# 1,2-Di-O-sinapoyl-beta-D-glucose

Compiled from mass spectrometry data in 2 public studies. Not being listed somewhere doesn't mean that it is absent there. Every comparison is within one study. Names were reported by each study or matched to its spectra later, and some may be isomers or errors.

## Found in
leaf (Arabidopsis thaliana); 1 study
leaf (Arabidopsis thaliana with Pseudomonas syringae); 1 study

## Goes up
avirulent Psm avrRpm1 vs mock infiltration (48 h), local leaves [infiltrated local rosette leaves of 4-5-week-old Arabidopsis thaliana Col-0 plants]: 1.6-fold (n=6)
med18 mutant vs wild type [leaves of Arabidopsis thaliana Col-0 plants at bolting]: 82-fold (n=5)

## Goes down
virulent Psm ES4326 vs mock infiltration (48 h), local leaves [infiltrated local rosette leaves of 4-5-week-old Arabidopsis thaliana Col-0 plants]: 4.2-fold (n=6)